# Polar metabolites detected in shoots of control Lotus uliginosus plants

Lotus uliginosus (Lotus pedunculatus, greater birdsfoot trefoil) is a forage legume of wet soils that is known for high levels of condensed tannins. Plants of variety LE G27 were grown in soil for 32 days with nutrient solution and no added salt. Complete shoots were harvested in the middle of the light period, and their polar extracts were derivatized and profiled by GC-MS.

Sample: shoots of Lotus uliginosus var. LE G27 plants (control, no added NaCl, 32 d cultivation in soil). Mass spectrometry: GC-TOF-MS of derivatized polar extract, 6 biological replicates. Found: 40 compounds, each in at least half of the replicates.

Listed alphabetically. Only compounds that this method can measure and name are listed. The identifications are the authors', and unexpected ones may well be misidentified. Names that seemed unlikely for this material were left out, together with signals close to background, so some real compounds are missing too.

{"molecule": "2-Isopropylmalic acid", "found in": "6/6"}
{"molecule": "4-Hydroxybenzoic acid", "found in": "6/6"}
{"molecule": "4-Hydroxycinnamic acid", "found in": "6/6"}
{"molecule": "4-O-Methyl-myo-inositol", "found in": "6/6"}
{"molecule": "Alanine", "found in": "6/6"}
{"molecule": "Asparagine", "found in": "6/6"}
{"molecule": "Aspartic acid", "found in": "6/6"}
{"molecule": "beta-Alanine", "found in": "6/6"}
{"molecule": "cis-Aconitic acid", "found in": "6/6"}
{"molecule": "Citric acid", "found in": "6/6"}
{"molecule": "Dehydroascorbic acid", "found in": "6/6"}
{"molecule": "Epigallocatechin", "found in": "6/6"}
{"molecule": "Erythritol", "found in": "6/6"}
{"molecule": "Erythronic acid", "found in": "6/6"}
{"molecule": "Ferulic acid", "found in": "6/6"}
{"molecule": "Fructose", "found in": "6/6"}
{"molecule": "Fumaric acid", "found in": "6/6"}
{"molecule": "GABA", "found in": "6/6"}
{"molecule": "Galactaric acid", "found in": "6/6"}
{"molecule": "Galactinol", "found in": "6/6"}
{"molecule": "Galactonic acid", "found in": "6/6"}
{"molecule": "Glucaric acid", "found in": "6/6"}
{"molecule": "Glucose", "found in": "6/6"}
{"molecule": "Glutamic acid", "found in": "6/6"}
{"molecule": "Glyceric acid", "found in": "6/6"}
{"molecule": "Lysine", "found in": "6/6"}
{"molecule": "Maltose", "found in": "6/6"}
{"molecule": "Methyl glucoside", "found in": "6/6"}
{"molecule": "myo-Inositol", "found in": "6/6"}
{"molecule": "Phosphate", "found in": "6/6"}
{"molecule": "Pinitol", "found in": "6/6"}
{"molecule": "Proline", "found in": "6/6"}
{"molecule": "Putrescine", "found in": "6/6"}
{"molecule": "Quinic acid", "found in": "6/6"}
{"molecule": "Raffinose", "found in": "4/6"}
{"molecule": "Sucrose", "found in": "6/6"}
{"molecule": "Threonic acid", "found in": "6/6"}
{"molecule": "Threonic acid 1,4-lactone", "found in": "6/6"}
{"molecule": "Threonine", "found in": "6/6"}
{"molecule": "Tyramine", "found in": "6/6"}

Epigallocatechin, a flavan-3-ol of the kind that makes up prodelphinidin-type condensed tannins, was detected; this fits the tannin-rich character of this species. Proline appears with the other amino acids, and pinitol and ononitol represent the legume cyclitols. The list is not ranked by amount.